## Escherichia coli BW25113 metabolite pools during growth on xylose versus glucose

Escherichia coli K-12 strain BW25113 was grown in M9 minimal medium with xylose or glucose as the sole carbon source and sampled in exponential phase. Xylose is converted to xylulose 5-phosphate and enters central metabolism through the non-oxidative pentose phosphate pathway. Metabolites were quantified by targeted HILIC LC-MS/MS against a 13C-labelled E. coli extract.

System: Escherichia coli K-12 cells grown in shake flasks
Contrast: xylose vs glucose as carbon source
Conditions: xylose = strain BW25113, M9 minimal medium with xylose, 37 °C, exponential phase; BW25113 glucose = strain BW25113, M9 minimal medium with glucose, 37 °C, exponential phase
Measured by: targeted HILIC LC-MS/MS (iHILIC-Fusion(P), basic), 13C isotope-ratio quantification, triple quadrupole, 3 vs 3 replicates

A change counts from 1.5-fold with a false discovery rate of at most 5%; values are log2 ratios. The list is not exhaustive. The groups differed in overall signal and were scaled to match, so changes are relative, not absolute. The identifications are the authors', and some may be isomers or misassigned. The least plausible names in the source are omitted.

Of 74 compounds tested, 12 were higher and 3 lower in “xylose” than in “BW25113 glucose”.

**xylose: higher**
Sedoheptulose 7-phosphate — +2.7, 3/3 agree
Pentose phosphate — +2.0, 3/3 agree
Pantothenic acid — +1.9, 3/3 agree
Histidinol — +1.3, 3/3 agree
Pyridoxamine — +0.9, 3/3 agree
Phenylalanine — +0.8, 3/3 agree
N-Acetylglutamic acid — +0.8, 3/3 agree
Malic acid — +0.8, 3/3 agree
gamma-Glu-Cys — +0.7, 3/3 agree
Ketoleucine — +0.7, 3/3 agree
Aspartic acid — +0.7, 3/3 agree
2-Oxoglutaric acid — +0.6, 3/3 agree

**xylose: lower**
Adenine — -1.5, 3/3 agree
Deoxycarnitine — -0.8, 3/3 agree
Hypoxanthine — -0.7, 3/3 agree

Sedoheptulose 7-phosphate and pentose phosphate are the most increased metabolites, as expected when carbon enters through the non-oxidative pentose phosphate pathway. Adenine and hypoxanthine are lower on xylose.